## Tyr-Trp

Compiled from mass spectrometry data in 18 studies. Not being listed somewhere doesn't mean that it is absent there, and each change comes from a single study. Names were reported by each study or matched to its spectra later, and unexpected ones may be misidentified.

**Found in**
feces (Mus musculus)	3 studies
intestinal contents (Acrossocheilus fasciatus)	1 study
fruiting body (Auricularia heimuer)	1 study
CHO cells (Cricetulus griseus)	1 study
intestine (Ctenopharyngodon idella)	1 study
intestine (Eleutheronema tetradactylum)	1 study
liver (Eleutheronema tetradactylum)	1 study
cecal contents (Gallus gallus)	1 study
jejunal contents (Gallus gallus)	1 study
diabetic foot ulcer (Homo sapiens with Staphylococcus aureus)	1 study
A549 cells (Homo sapiens)	1 study
A549 cells (Homo sapiens with Alphainfluenzavirus influenzae)	1 study
colon contents (Mus musculus)	1 study
intestinal contents (Siniperca chuatsi)	1 study

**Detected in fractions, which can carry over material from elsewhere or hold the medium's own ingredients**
leaf surface, surface exudates (Lactuca sativa with Escherichia coli)	1 study
cultured cells, culture medium (Rhizopus microsporus)	1 study

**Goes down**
human A549 lung adenocarcinoma cells; influenza A H1N1 (WSN) infection vs mock: 2.5× (n=6)
LB broth culture supernatant for Sphingomonas paucimobilis; Sphingomonas paucimobilis-conditioned vs uninoculated LB medium: 7.1× (n=3)